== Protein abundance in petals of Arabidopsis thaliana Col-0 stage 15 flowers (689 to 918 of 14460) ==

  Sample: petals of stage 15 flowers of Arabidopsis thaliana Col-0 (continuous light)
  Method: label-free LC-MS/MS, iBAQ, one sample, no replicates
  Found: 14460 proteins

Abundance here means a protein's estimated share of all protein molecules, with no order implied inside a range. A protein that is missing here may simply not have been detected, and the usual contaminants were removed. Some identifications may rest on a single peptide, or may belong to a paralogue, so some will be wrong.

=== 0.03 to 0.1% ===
accD (Acetyl-coenzyme A carboxylase carboxyl transferase subunit beta, chloroplastic) [P56765]; ACLA-3 (ATP-citrate synthase alpha chain protein 3) [O80526]; AHA6 (ATPase 6, plasma membrane-type) [Q9SH76]; APM1 (Aminopeptidase M1) [Q8VZH2]; At1g01630 (Putative polyphosphoinositide binding protein) [AT1G01630]; At1g12230 (transaldolase) [AT1G12230]; At1g58430 (GDSL esterase/lipase At1g58430) [Q9C648]; At1g66430 (Probable fructokinase-6, chloroplastic) [Q9C524]; At1g66850 (Bifunctional inhibitor/plant lipid transfer protein/seed storage helical domain-containing protein) [AT1G66850]; At2g37660 (Uncharacterized protein At2g37660, chloroplastic) [O80934]; At3g28840 (DUF1216 domain-containing protein) [AT3G28840]; At5g13980 (Probable alpha-mannosidase At5g13980) [Q8LPJ3].
At5g55070 (Dihydrolipoyllysine-residue succinyltransferase component of 2-oxoglutarate dehydrogenase complex 1, mitochondrial) [Q9FLQ4]; AT5G60160; BAG7 (BAG family molecular chaperone regulator 7) [Q9LVA0]; BGAL8 (Beta-galactosidase 8) [Q9SCV4]; BTR1 (Protein BTR1) [Q9LZ82]; CAM6 (Calmodulin-6) [Q03509]; CAP1 (Cyclase-associated protein 1) [O65902]; CCT2 (T-complex protein 1 subunit beta) [Q940P8]; CSY2 (Citrate synthase 2, peroxisomal) [Q9LXS6]; EMB1144 (Chorismate synthase, chloroplastic) [P57720]; EXPA8 (Expansin-A8) [O22874]; FKBP62 (Peptidyl-prolyl cis-trans isomerase FKBP62) [Q38931].
GAL1 (Galactokinase) [Q9SEE5]; GAMMACA3 (Gamma carbonic anhydrase 3, mitochondrial) [Q94AU7]; GDPDL4 (Glycerophosphodiester phosphodiesterase GDPDL4) [Q9FJ62]; GLY3 (Persulfide dioxygenase ETHE1 homolog, mitochondrial) [Q9C8L4]; HS1 (Stress-response A/B barrel domain-containing protein HS1) [Q9LUV2]; LTPG31 (Non-specific lipid transfer protein GPI-anchored 31) [Q8VYI9]; MDAR2 (Monodehydroascorbate reductase 2) [Q93WJ8]; OST48 (Dolichyl-diphosphooligosaccharide--protein glycosyltransferase 48 kDa subunit) [Q944K2]; PHB3 (Prohibitin-3, mitochondrial) [O04331]; PIP1.4 (Probable aquaporin PIP1-4) [Q39196]; PIP2-6 (Probable aquaporin PIP2-6) [Q9ZV07]; PRXQ (Peroxiredoxin Q, chloroplastic) [Q9LU86].
PSBQ2 (Oxygen-evolving enhancer protein 3-2, chloroplastic) [Q41932]; RGP4 (Probable UDP-arabinopyranose mutase 4) [Q9LUE6]; RHM1 (Trifunctional UDP-glucose 4,6-dehydratase/UDP-4-keto-6-deoxy-D-glucose 3,5-epimerase/UDP-4-keto-L-rhamnose-reductase RHM1) [Q9SYM5]; RPE (Ribulose-5-phosphate-3-epimerase, chloroplastic) [Q9SAU2]; RPN2 (Dolichyl-diphosphooligosaccharide--protein glycosyltransferase subunit 2) [Q93Z16]; RPN6 (26S proteasome non-ATPase regulatory subunit 11 homolog) [Q9LP45]; RPS10B (Small ribosomal subunit protein eS10y) [Q9FFS8]; TIL (Temperature-induced lipocalin-1) [Q9FGT8]; UBA1 (Ubiquitin-activating enzyme E1 1) [P93028]; UCRQ-2 (Cytochrome b-c1 complex subunit 8-2, mitochondrial) [Q9FLB7]; VHA-H (V-type proton ATPase subunit H) [Q9LX65]; VPS29 (Vacuolar protein sorting-associated protein 29) [Q9STT2].
VSP2 (Vegetative storage protein 2) [O82122].

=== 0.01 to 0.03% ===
AAE13 (Malonate--CoA ligase) [Q8H151]; ACLA-1 (ATP-citrate synthase alpha chain protein 1) [Q9SGY2]; ACX3 (Acyl-coenzyme A oxidase 3, peroxisomal) [P0CZ23]; ADK2 (Adenosine kinase 2) [Q9LZG0]; AHA11 (ATPase 11, plasma membrane-type) [Q9LV11]; ALDH11A3 (NADP-dependent glyceraldehyde-3-phosphate dehydrogenase) [Q1WIQ6]; ALDH12A1 (Delta-1-pyrroline-5-carboxylate dehydrogenase 12A1, mitochondrial) [Q8VZC3]; ALDH6B2 (Methylmalonate-semialdehyde dehydrogenase [acylating], mitochondrial) [Q0WM29]; AMC9 (Metacaspase-9) [Q9FYE1]; ARL8A (ADP-ribosylation factor-like protein 8a) [Q8VY57]; ARP7 (Actin-related protein 7) [Q8L4Y5]; AT1G03230; At1g06760 (Histone H1.1) [P26568]; At1g09640 (Probable elongation factor 1-gamma 1) [O04487]; At1g14940 (Bet v I/Major latex protein domain-containing protein) [AT1G14940]; At1g29470 (Probable methyltransferase PMT24) [Q6NPR7]; At1g29670 (GDSL esterase/lipase At1g29670) [Q9C7N4]; At1g48610 (Putative DNA-binding protein At1g48610) [Q94AD1]; At1g52360 (Coatomer subunit beta'-2) [Q9C827]; At1g54780 (UPF0603 protein At1g54780, chloroplastic) [Q9ZVL6]; At1g62640 (Beta-ketoacyl-[acyl-carrier-protein] synthase III, chloroplastic) [P49243]; At2g04570 (GDSL esterase/lipase At2g04570) [Q9SJB4]; At2g20760 (Clathrin light chain 1) [Q9SKU1]; At2g21620 ((thale cress) hypothetical protein) [AT2G21620]; At2g32520 (Alpha/beta-Hydrolases superfamily protein) [AT2G32520]; At3g03270 ((thale cress) hypothetical protein) [AT3G03270]; AT3G07480; At3g12260 (NADH dehydrogenase [ubiquinone] 1 alpha subcomplex subunit 6) [Q9LHI0]; At3g15090 (AT3g15090/K15M2_24) [AT3G15090].
At3g23300 (Probable methyltransferase PMT1) [Q8H118]; At3g55290 ((thale cress) hypothetical protein) [AT3G55290]; At3g56130 (Lipoyl-binding domain-containing protein) [AT3G56130]; At4g05400 (At4g05400) [AT4G05400]; At4g13710 (Probable pectate lyase 15) [Q944R1]; At4g24830 (Argininosuccinate synthase, chloroplastic) [Q9SZX3]; At4g28440 (Uncharacterized protein At4g28440) [O49453]; At4g29700 (Uncharacterized protein) [AT4G29700]; At4g32940 (Vacuolar-processing enzyme gamma-isozyme) [Q39119]; At4g36195 (Prolyl carboxypeptidase like protein) [AT4G36195]; AT5G13420; At5g27470 (Serine--tRNA ligase, cytoplasmic) [Q39230]; AT5G56350; At5g59870 (Probable histone H2A.7) [Q9FJE8]; ATX1 (Copper transport protein ATX1) [Q94BT9]; BFRUCT4 (Acid beta-fructofuranosidase 4, vacuolar) [Q39041]; CAD9 (Probable cinnamyl alcohol dehydrogenase 9) [P42734]; CCOAOMT1 (Caffeoyl-CoA O-methyltransferase 1) [O49499]; CCT1 (T-complex protein 1 subunit alpha) [P28769]; CCT3 (T-complex protein 1 subunit gamma) [Q84WV1]; CCT4 (T-complex protein 1 subunit delta) [Q9LV21]; CCT6B (T-complex protein 1 subunit zeta 2) [Q8L7N0]; CCT7 (T-complex protein 1 subunit eta) [Q9SF16]; CCT8 (T-complex protein 1 subunit theta) [Q94K05]; CDA1 (Cytidine deaminase 1) [O65896]; CHI1 (Chalcone--flavanone isomerase 1) [P41088]; CHLI2 (Magnesium-chelatase subunit ChlI-2, chloroplastic) [Q5XF33]; CIB22 (NADH dehydrogenase [ubiquinone] 1 beta subcomplex subunit 9) [Q945M1]; CLPP5 (ATP-dependent Clp protease proteolytic subunit 5, chloroplastic) [Q9S834].
COX2 (Cytochrome c oxidase subunit 2) [P93285]; COX5B-2 (Cytochrome c oxidase subunit 5b-2, mitochondrial) [Q9SSB8]; CP12-1 (Calvin cycle protein CP12-1, chloroplastic) [O22914]; CP31A (31 kDa ribonucleoprotein, chloroplastic) [Q04836]; CPX1 (Coproporphyrinogen-III oxidase 1, chloroplastic) [Q9LR75]; CYOP (Probable cytosolic oligopeptidase A) [Q949P2]; CYP19-2 (Peptidyl-prolyl cis-trans isomerase CYP19-2) [Q9SKQ0]; CYP73A5 (Trans-cinnamate 4-monooxygenase) [P92994]; CYP75B1 (Flavonoid 3'-monooxygenase) [Q9SD85]; CYS1 (Cysteine proteinase inhibitor 1) [Q945Q1]; CYT1 (Mannose-1-phosphate guanylyltransferase 1) [O22287]; DRP1A (Phragmoplastin DRP1A) [P42697]; ENODL17 (Early nodulin-like protein 17) [Q39131]; FAH (Fumarylacetoacetase) [Q8RW90]; FBA4 (Fructose-bisphosphate aldolase 4, cytosolic) [F4KGQ0]; FBA6 (Fructose-bisphosphate aldolase 6, cytosolic) [Q9SJQ9]; FER1 (Ferritin-1, chloroplastic) [Q39101]; FLS1 (Flavonol synthase/flavanone 3-hydroxylase) [Q96330]; FTSH1 (ATP-dependent zinc metalloprotease FTSH 1, chloroplastic) [Q39102]; FUM1 (Fumarate hydratase 1, mitochondrial) [P93033]; GAMMACA1 (Gamma carbonic anhydrase 1, mitochondrial) [Q9FWR5]; GASA4 (Gibberellin-regulated protein 4) [P46690]; GDH3 (Glycine cleavage system H protein 3, mitochondrial) [Q9LQL0]; GDPDL3 (Glycerophosphodiester phosphodiesterase GDPDL3) [Q9SZ11]; GLDP1 (Glycine dehydrogenase (decarboxylating) 1, mitochondrial) [Q94B78]; GLX2-2 (Hydroxyacylglutathione hydrolase cytoplasmic) [O24496]; GLYR1 (Glyoxylate/succinic semialdehyde reductase 1) [Q9LSV0]; GPAT6 (Glycerol-3-phosphate 2-O-acyltransferase 6) [O80437]; GRF1 (14-3-3-like protein GF14 chi) [P42643].
GRF3 (14-3-3-like protein GF14 psi) [P42644]; GRXS12 (Monothiol glutaredoxin-S12, chloroplastic) [Q8LBS4]; GSA2 (Glutamate-1-semialdehyde 2,1-aminomutase 2, chloroplastic) [Q42522]; GSDA (Guanosine deaminase) [Q94BU8]; GSH1 (Glutamate--cysteine ligase, chloroplastic) [P46309]; HACL (2-hydroxyacyl-CoA lyase) [Q9LF46]; HSP70-10 (Heat shock 70 kDa protein 10, mitochondrial) [Q9LDZ0]; HSP70-9 (Heat shock 70 kDa protein 9, mitochondrial) [Q8GUM2]; HSP90-5 (Heat shock protein 90-5, chloroplastic) [Q9SIF2]; ILL4 (IAA-amino acid hydrolase ILR1-like 4) [O04373]; IVD (Isovaleryl-CoA dehydrogenase, mitochondrial) [Q9SWG0]; JAL23 (Jacalin-related lectin 23) [O80948]; KCR1 (Very-long-chain 3-oxoacyl-CoA reductase 1) [Q8L9C4]; LACS9 (Long chain acyl-CoA synthetase 9, chloroplastic) [Q9CAP8]; LFNR1 (Ferredoxin--NADP reductase, leaf isozyme 1, chloroplastic) [Q9FKW6]; LHCB3 (Chlorophyll a-b binding protein 3, chloroplastic) [Q9S7M0]; LHCB4.1 (Chlorophyll a-b binding protein CP29.1, chloroplastic) [Q07473]; MBD10 (Methyl-CpG-binding domain-containing protein 10) [Q9XI36]; MTACP2 (Acyl carrier protein 2, mitochondrial) [O80800]; MTHFR2 (Methylenetetrahydrofolate reductase (NADH) 2) [O80585]; NAD9 (NADH dehydrogenase [ubiquinone] iron-sulfur protein 3) [Q95748]; NADP-ME2 (NADP-dependent malic enzyme 2) [Q9LYG3]; NSP5 (Thiohydroximate-O-sulfate sulfur/sulfate-lyase (nitrile-forming) NSP5) [Q93XW5]; NTF2A (Nuclear transport factor 2A) [Q9FZK4]; OASB (Cysteine synthase, chloroplastic/chromoplastic) [P47999]; OEP163 (Outer envelope pore protein 16-3, chloroplastic/mitochondrial) [O48528]; OPR3 (12-oxophytodienoate reductase 3) [Q9FUP0]; OSCA3.1 (Hyperosmolality-gated Ca2+ permeable channel 3.1) [Q9C8G5]; PAA2 (Proteasome subunit alpha type-6-B) [O81147].
PATL4 (Patellin-4) [Q94C59]; PBB1 (Proteasome subunit beta type-7-A) [O23710]; PBC1 (Proteasome subunit beta type-3-A) [Q9XI05]; PBE1 (Proteasome subunit beta type-5-A) [O23717]; PCNA (Proliferating cellular nuclear antigen 1) [Q9M7Q7]; PDH-E1 BETA (Pyruvate dehydrogenase E1 component subunit beta-2, chloroplastic) [Q9C6Z3]; PER17 (Peroxidase 17) [Q9SJZ2]; PGLP1A [AT5G36790]; PIN1 (Peptidyl-prolyl cis-trans isomerase Pin1) [Q9SL42]; PLAT2 (PLAT domain-containing protein 2) [Q9SIE7]; PLC2 (Phosphoinositide phospholipase C 2) [Q39033]; PMDH1 (Malate dehydrogenase 1, peroxisomal) [O82399]; PNSL5 (Photosynthetic NDH subunit of lumenal location 5, chloroplastic) [Q9ASS6]; PPA6 (Soluble inorganic pyrophosphatase 6, chloroplastic) [Q9LXC9]; PPC2 (Phosphoenolpyruvate carboxylase 2) [Q5GM68]; PSAH1 (Photosystem I reaction center subunit VI-1, chloroplastic) [Q9SUI7]; PSAN (Photosystem I reaction center subunit N, chloroplastic) [P49107]; psbF (Cytochrome b559 subunit beta) [P62095]; PUMP1 (Mitochondrial uncoupling protein 1) [O81845]; PXG5 (Probable peroxygenase 5) [Q9CAB8]; QCR9 (Cytochrome b-c1 complex subunit 9, mitochondrial) [Q9LXJ2]; RABD2B (Ras-related protein RABD2b) [Q9FPJ4]; RAD52-2 (DNA repair RAD52-like protein 2, chloroplastic) [Q9FIJ4]; RBG2 (Glycine-rich RNA-binding protein 2, mitochondrial) [Q9SVM8]; RBP45B (Polyadenylate-binding protein RBP45B) [Q9SAB3]; RBP45C (Polyadenylate-binding protein RBP45C) [Q93W34]; RD21B (Probable cysteine protease RD21B) [Q9FMH8]; RGP5 (Probable UDP-arabinopyranose mutase 5) [Q9FFD2]; RKL1 (Probable inactive receptor kinase At1g48480) [Q9LP77].
RPI3 (Probable ribose-5-phosphate isomerase 3, chloroplastic) [Q9S726]; RPL13AB (Large ribosomal subunit protein uL13y) [Q9LRX8]; RPL19A (Large ribosomal subunit protein eL19x) [Q9SRX2]; RPL19C (Large ribosomal subunit protein eL19y) [P49693]; RPL36A (Large ribosomal subunit protein eL36z) [O80929]; RPL37C (Large ribosomal subunit protein eL37x) [Q8LEM8]; RPL7C (Large ribosomal subunit protein uL30x) [P60039]; RPN12A (26S proteasome non-ATPase regulatory subunit 8 homolog A) [Q9SGW3]; RPN1A (26S proteasome non-ATPase regulatory subunit 2 homolog A) [Q9SIV2]; RPN3A (26S proteasome non-ATPase regulatory subunit 3 homolog A) [Q9LNU4]; RPT2A (26S proteasome regulatory subunit 4 homolog A) [Q9SZD4]; RPT4A (26S proteasome regulatory subunit 10B homolog A) [Q9SEI3]; RPT5B (26S proteasome regulatory subunit 6A homolog B) [O04019]; RSZ21 (Serine/arginine-rich splicing factor RSZ21) [O81127]; RTNLB2 (Reticulon-like protein B2) [Q9SUT9]; SBT1.8 (Subtilisin-like protease SBT1.8) [Q9ZUF6]; SBT3.13 (Subtilisin-like protease SBT3.13) [Q8GUK4]; SCPL35 (Serine carboxypeptidase-like 35) [Q9LEY1]; SDH5 (Succinate dehydrogenase subunit 5, mitochondrial) [Q9SX77]; SFGH (S-formylglutathione hydrolase) [Q8LAS8]; SMD3B (Small nuclear ribonucleoprotein SmD3b) [Q9LM92]; SMT2 (24-methylenesterol C-methyltransferase 2) [Q39227]; SPP2 (Probable sucrose-phosphatase 2) [Q9SJ66]; STR1 (Thiosulfate/3-mercaptopyruvate sulfurtransferase 1, mitochondrial) [O64530]; SYNC1 (Asparagine--tRNA ligase, cytoplasmic 1) [Q9SW96]; SYT1 (Synaptotagmin-1) [Q9SKR2]; TIF3B1 (Eukaryotic translation initiation factor 3 subunit B) [Q9C5Z1]; TMN12 (Transmembrane 9 superfamily member 12) [F4JRE0]; UAH (Ureidoglycolate hydrolase) [Q8VXY9].
UBC2 (Ubiquitin-conjugating enzyme E2 2) [P42745]; UBC36 (Ubiquitin-conjugating enzyme E2 36) [Q9FZ48]; UGD3 (UDP-glucose 6-dehydrogenase 3) [Q9LF33]; UGT85A3 (UDP-glycosyltransferase 85A3) [Q9LMF1]; VHA-D (V-type proton ATPase subunit D) [Q9XGM1]; XK2 (Xylulose kinase 2) [Q949W8]; Y14 (RNA-binding protein Y14) [F4I9J7].